== Lipid changes in human PANC-1 pancreatic cancer cells treated with JTC801, negative-ion mode ==

PANC-1 human pancreatic cancer cells were exposed to 3.5 μM JTC801 for 12 hours and compared with untreated cells. JTC801, first developed as an antagonist of the nociceptin/orphanin FQ opioid receptor, triggers alkaliptosis, a pH-dependent cell death in which lysosomal function fails and the cell becomes lethally alkaline. Lipids were profiled by C30 reverse-phase LC-MS in negative-ion mode.

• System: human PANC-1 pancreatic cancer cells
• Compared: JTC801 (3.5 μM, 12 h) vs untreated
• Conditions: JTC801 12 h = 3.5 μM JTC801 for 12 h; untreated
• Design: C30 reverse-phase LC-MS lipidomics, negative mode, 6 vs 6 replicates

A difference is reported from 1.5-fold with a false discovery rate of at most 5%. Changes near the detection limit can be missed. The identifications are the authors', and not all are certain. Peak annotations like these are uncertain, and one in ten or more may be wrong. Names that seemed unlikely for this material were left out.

Of 96 compounds compared, none was higher and 1 lower in “JTC801 12 h” than in “untreated”.

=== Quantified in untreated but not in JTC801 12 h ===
• Arachidic acid — 6/6 replicates

After 12 hours of treatment the negative-mode lipid profile was largely unchanged. The one lipid to pass the test was arachidic acid, a minor saturated free fatty acid, which was not detected in treated cells. A single low-abundance free fatty acid is weak evidence, and this result should not be read as a specific effect on lipid metabolism. The study describes three independent cultures per condition, so the six measurements per group likely include repeat measurements.